# Fecal metabolites of mice gavaged with Romboutsia ilealis on a standard diet (positive ion mode)

Male C57BL/6 mice fed standard chow were given live Romboutsia ilealis by daily oral gavage for two weeks before fecal pellets were collected. This anaerobic gut bacterium is proposed in the study to influence intestinal lipid absorption. Metabolites were measured by reverse-phase LC-MS/MS in positive ion mode.

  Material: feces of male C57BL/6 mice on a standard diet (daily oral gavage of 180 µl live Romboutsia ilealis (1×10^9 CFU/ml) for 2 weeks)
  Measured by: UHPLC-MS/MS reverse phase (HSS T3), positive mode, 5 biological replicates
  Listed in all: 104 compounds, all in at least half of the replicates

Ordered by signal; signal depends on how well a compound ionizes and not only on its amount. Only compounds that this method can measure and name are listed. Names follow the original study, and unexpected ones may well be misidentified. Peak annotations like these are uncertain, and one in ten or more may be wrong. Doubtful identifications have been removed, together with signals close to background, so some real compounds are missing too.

| Rank | Name |
| --- | --- |
| 1 | LPC 18:0 |
| 2 | Phytosphingosine |
| 3 | MG 16:0 |
| 4 | 5-Hydroxyindoleacetic acid |
| 5 | Palmitoylethanolamide |
| 6 | Sphinganine |
| 7 | PE 16:0_18:2 |
| 8 | PC 16:0_18:2 |
| 9 | Guanine |
| 10 | Urocanic acid |
| 11 | 12-Ketodeoxycholic acid |
| 12 | Cer 18:1;O2/24:1 |
| 13 | Hypoxanthine |
| 14 | PC 16:1_18:2 |
| 15 | Urobilinogen |
| 16 | Pantothenic acid |
| 17 | Pipecolic acid |
| 18 | LPC 20:4 |
| 19 | Adenosine |
| 20 | Cholesterol |
| 21 | Glu-Gln |
| 22 | Glutamic acid |
| 23 | Cer 18:1;O2/22:0 |
| 24 | 9,10-DiHOME |
| 25 | HexCer 18:1;O2/24:1 |
| 26 | N-Acetylglucosamine |
| 27 | PE 16:0_18:1 |
| 28 | Dimethylglycine |
| 29 | Asn-Pro |
| 30 | DG 16:0_18:2 |
| 31 | PE 18:2_18:2 |
| 32 | trans-4-Hydroxyproline |
| 33 | Val-Leu |
| 34 | Carnitine |
| 35 | Pyroglutamic acid |
| 36 | Ile-Val |
| 37 | Ile-Glu |
| 38 | Phe-Pro |
| 39 | Leu-Leu |
| 40 | N1-Acetylspermidine |
| 41 | 7-Ketodeoxycholic acid |
| 42 | Ile-Leu |
| 43 | N6-Acetyllysine |
| 44 | Glutamine |
| 45 | Pro-Thr |
| 46 | Gly-Leu |
| 47 | Pyridoxine |
| 48 | Thymidine |
| 49 | 4-Acetamidobutanoic acid |
| 50 | Arginine |
| 51 | Leu-Ala |
| 52 | Gly-Pro |
| 53 | Biotin |
| 54 | CAR 4:0 |
| 55 | DG 18:0_18:2 |
| 56 | Gly-Trp |
| 57 | Thr-Leu |
| 58 | Thr-Val |
| 59 | N-Acetylputrescine |
| 60 | Gly-Lys |
| 61 | Gln-Ile |
| 62 | N-Acetylhistidine |
| 63 | Indole-3-carboxaldehyde |
| 64 | Cytidine |
| 65 | CAR 2:0 |
| 66 | Glycerophosphocholine |
| 67 | Ser-Ile |
| 68 | Pro-Val |
| 69 | Methionine sulfoxide |
| 70 | Pro-Pro |
| 71 | 5'-Methylthioadenosine |
| 72 | Indole-3-acetic acid |
| 73 | Ile-Thr |
| 74 | Asn-Ile |
| 75 | Asn-Val |
| 76 | gamma-Glu-Val |
| 77 | Cadaverine |
| 78 | His-Leu |
| 79 | Val-Ile |
| 80 | Val-Met |
| 81 | Indoleacrylic acid |
| 82 | N-Acetyltyrosine |
| 83 | Ser-Phe |
| 84 | N-Acetylphenylalanine |
| 85 | Val-His |
| 86 | Tiglylglycine |
| 87 | CAR 3:0 |
| 88 | Putrescine |
| 89 | 4-Guanidinobutanoic acid |
| 90 | N-Acetyltryptophan |
| 91 | Gln-Phe |
| 92 | Ser-Leu |
| 93 | Leu-Ile |
| 94 | N-Acetylarginine |
| 95 | 1-Methylguanine |
| 96 | Thr-Ile |
| 97 | Trimethylamine N-oxide |
| 98 | Lys-Pro |
| 99 | Ala-Phe |
| 100 | Val-Val |
| 101 | Tyramine |
| 102 | Dihydrouracil |
| 103 | Ile-Phe |
| 104 | Indolelactic acid |

The most intense signals come mainly from lipids: LPC 18:0, phytosphingosine, MG 16:0, palmitoylethanolamide and sphinganine, with the serotonin metabolite 5-hydroxyindoleacetic acid also among the top. Ceramides, a hexosylceramide and cholesterol also rank high, alongside numerous dipeptides from protein breakdown.